# PC 33:0

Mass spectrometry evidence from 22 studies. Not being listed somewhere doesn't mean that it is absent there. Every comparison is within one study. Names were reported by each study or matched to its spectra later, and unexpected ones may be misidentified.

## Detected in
- blood plasma (Homo sapiens)  6 studies
- blood serum (Homo sapiens)  2 studies
- liver (Mus musculus)  2 studies
- young adult (Caenorhabditis elegans)  1 study
- whole adult fly (Drosophila melanogaster)  1 study
- peripheral blood mononuclear cells (Homo sapiens)  1 study
- neuroblastoma PDX-derived organoid cells (Homo sapiens)  1 study
- breast milk (Homo sapiens)  1 study
- gingiva (Homo sapiens)  1 study
- esophageal squamous cell carcinoma cells (Homo sapiens)  1 study
- monocyte-derived macrophages (Homo sapiens with Mycobacterium tuberculosis)  1 study
- gastrocnemius muscle (Mus musculus)  1 study
- blood plasma (Mus musculus)  1 study
- brown adipose tissue (Mus musculus)  1 study
- ovary (Mytilus edulis)  1 study
- testis (Mytilus edulis)  1 study